Coriolic acid

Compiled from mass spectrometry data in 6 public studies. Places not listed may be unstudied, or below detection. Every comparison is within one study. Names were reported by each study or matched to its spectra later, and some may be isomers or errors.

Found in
- whole plant (Arabidopsis thaliana) | 1 study
- blood plasma (Bos taurus) | 1 study
- blood plasma (Gallus gallus) | 1 study
- blood plasma (Gallus gallus with Mycoplasma synoviae) | 1 study
- HD11 cells (Gallus gallus) | 1 study
- blood plasma (Homo sapiens) | 1 study
- EO771 cells (Mus musculus) | 1 study

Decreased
- L. reuteri LR21 treatment vs none, both with LPS [chicken HD11 macrophage cells]: 1.7-fold (n=5)